**Lipids detected in human HEC-1B endometrial cancer cells, with and without long-term polystyrene nanoparticle exposure**

HEC-1B is a human endometrial adenocarcinoma cell line. Here the cells were either grown normally or exposed for about a month to roughly 100 nm polystyrene nanoparticles at 15 mg/L in serum-containing medium, as a model of chronic nanoplastic exposure. Cell pellets were extracted with methyl tert-butyl ether and methanol and analysed by targeted lipidomics. The names are listed for both conditions together.

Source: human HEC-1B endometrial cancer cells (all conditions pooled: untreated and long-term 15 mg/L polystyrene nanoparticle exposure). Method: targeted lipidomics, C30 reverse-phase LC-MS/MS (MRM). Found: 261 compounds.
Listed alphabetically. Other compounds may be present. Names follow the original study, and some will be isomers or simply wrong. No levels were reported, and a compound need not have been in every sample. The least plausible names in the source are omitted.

BMP 16:0_22:6
CAR 14:0
CAR 16:0
CAR 16:1
CAR 18:0
CAR 18:1
CAR 2:0
CAR 4:0
CAR 6:0
Carnitine
CE 16:1
CE 18:1
CE 20:4
CE 22:6
Cholesterol
Coenzyme Q10
DG 14:0_16:0
DG 16:0_16:1
DG 16:0_18:1
DG 16:0_18:2
DG 16:1_18:1
DG 18:0_18:0
DG 18:0_18:1
DG 18:0_18:2
DG 18:0_20:3
DG 18:0_20:4
DG 18:0_22:6
DG 18:1_18:1
DG 18:1_22:6
FA 18:1
FA 18:2
FA 18:3
FA 20:1
FA 20:2
FA 20:3
FA 20:4
FA 20:5
FA 22:4
FA 22:5
FA 22:6
FA 24:1
Heptadecanoic acid
Hex2Cer 18:1;O2/16:0
Hex2Cer 18:1;O2/22:0
Hex2Cer 18:1;O2/24:0
HexCer 18:1;O2/16:0
HexCer 18:1;O2/20:0
HexCer 18:1;O2/22:0
HexCer 18:1;O2/24:0
HexCer 18:1;O2/24:1
Lignoceric acid
LPA 16:0
LPC 14:0
LPC 15:0
LPC 16:0
LPC 16:1
LPC 17:0
LPC 18:0
LPC 18:1
LPC 18:2
LPC 20:1
LPC 20:3
LPC 20:4
LPC 20:5
LPC 22:5
LPC 22:6
LPC O-16:0
LPC O-16:1
LPC O-18:0
LPC O-18:1
LPE 16:0
LPE 16:1
LPE 18:0
LPE 18:1
LPE 18:2
LPE 20:3
LPE 20:4
LPE 20:5
LPE 22:5
LPE 22:6
LPE P-16:0
LPE P-18:0
LPE P-18:1
LPG 16:0
LPG 16:1
LPG 18:1
LPI 16:0
LPI 18:1
LPI 18:2
LPI 20:4
LPS 18:0
LPS 18:1
MG 16:0
MG 18:0
PA 14:0_16:0
PA 16:0_16:1
PA 16:0_20:4
PA 18:0_20:3
PA 18:0_20:4
PA 18:0_22:6
Palmitic acid
PC 14:0_16:1
PC 14:0_18:1
PC 14:0_18:2
PC 15:0_16:0
PC 16:0_16:0
PC 16:0_16:1
PC 16:0_18:0
PC 16:0_18:1
PC 16:0_18:2
PC 16:0_18:3
PC 16:0_20:3
PC 16:0_22:5
PC 16:1_16:1
PC 16:1_18:1
PC 16:1_18:2
PC 18:0_20:3
PC 18:0_20:4
PC 18:0_22:5
PC 18:0_22:6
PC 18:1_18:2
PC 18:1_20:4
PC 18:1_22:6
PC O-16:0_16:0
PC O-16:0_16:1
PC O-16:0_18:2
PC O-16:0_20:4
PC O-16:1_20:4
PC O-18:0_18:2
PC O-18:0_20:4
PC O-18:1_18:2
PC O-18:1_20:4
PE 16:0_16:0
PE 16:0_16:1
PE 16:0_18:0
PE 16:0_18:1
PE 16:0_18:2
PE 16:0_20:3
PE 16:0_20:4
PE 16:0_22:4
PE 16:0_22:5
PE 16:0_22:6
PE 16:1_18:0
PE 16:1_18:1
PE 18:0_18:0
PE 18:0_18:1
PE 18:0_18:2
PE 18:0_20:3
PE 18:0_20:4
PE 18:0_22:4
PE 18:0_22:5
PE 18:0_22:6
PE 18:1_18:1
PE 18:1_18:2
PE 18:1_20:3
PE 18:1_22:5
PE 18:1_22:6
PE 18:2_18:2
PE O-16:0_20:4
PE O-18:0_20:4
PE P-16:0_16:0
PE P-16:0_16:1
PE P-16:0_18:1
PE P-16:0_18:2
PE P-16:0_20:3
PE P-16:0_20:4
PE P-16:0_22:4
PE P-16:0_22:5
PE P-16:0_22:6
PE P-18:0_16:0
PE P-18:0_18:1
PE P-18:0_18:2
PE P-18:0_20:3
PE P-18:0_20:4
PE P-18:0_22:5
PE P-18:0_22:6
PE P-18:1_18:2
PE P-18:1_20:4
PE P-18:1_22:4
PE P-18:1_22:5
PE P-18:1_22:6
Pentadecanoic acid
PG 16:0_16:0
PG 16:0_16:1
PG 16:0_18:0
PG 16:0_18:1
PG 16:0_18:2
PG 16:1_18:1
PG 18:0_18:1
PG 18:0_18:2
PG 18:1_18:1
PI 16:0_16:0
PI 16:0_16:1
PI 16:0_18:0
PI 16:0_18:1
PI 16:0_18:2
PI 16:0_20:3
PI 16:0_20:4
PI 16:0_22:6
PI 16:1_18:1
PI 18:0_18:1
PI 18:0_18:2
PI 18:0_20:3
PI 18:0_20:4
PI 18:0_22:4
PI 18:0_22:5
PI 18:0_22:6
PI 18:1_18:1
PI 18:1_18:2
PI 18:1_20:4
PS 16:0_18:0
PS 16:0_18:1
PS 18:0_18:1
PS 18:0_18:2
PS 18:0_20:4
PS 18:0_22:5
PS 18:0_22:6
PS 18:1_18:1
SM 18:0;O2/16:0
SM 18:1;O2/14:0
SM 18:1;O2/16:0
SM 18:1;O2/16:1
SM 18:1;O2/18:0
SM 18:1;O2/18:1
SM 18:1;O2/20:0
SM 18:1;O2/22:0
SM 18:1;O2/22:1
SM 18:1;O2/23:0
SM 18:1;O2/24:0
SPB 18:0;O2
SPB 18:1;O2
Stearic acid
TG 14:0_16:0_16:0
TG 14:0_16:0_16:1
TG 14:0_16:0_18:1
TG 14:0_16:0_18:2
TG 14:0_16:1_18:1
TG 16:0_16:0_16:0
TG 16:0_16:0_16:1
TG 16:0_16:0_18:0
TG 16:0_16:0_18:1
TG 16:0_16:1_16:1
TG 16:0_16:1_18:1
TG 16:0_16:1_18:2
TG 16:0_18:0_18:0
TG 16:0_18:0_18:1
TG 16:0_18:0_18:2
TG 16:0_18:1_18:1
TG 16:0_18:1_18:2
TG 16:0_18:1_20:4
TG 16:0_18:1_22:6
TG 16:0_18:2_18:2
TG 16:1_16:1_18:1
TG 16:1_18:1_18:1
TG 16:1_18:1_18:2
TG 18:0_18:0_18:0
TG 18:0_18:0_18:1
TG 18:0_18:1_18:1
TG 18:1_18:1_18:1
TG 18:1_18:1_18:2
TG 18:1_18:2_18:2

The panel covers the main membrane phospholipid classes (PC, PE, PI, PS, PG, PA), their lyso forms, sphingomyelins, hexosylceramides, storage lipids (TG, DG, cholesteryl esters) and acylcarnitines. Ether-linked and plasmalogen species are well represented, notably PE P-16:0 and PE P-18:0 with polyunsaturated chains. Arachidonate (20:4) appears across many classes, from free FA 20:4 to PC, PE, PI, PS, LPC, LPE and cholesteryl ester species. These are detections only, with no amounts.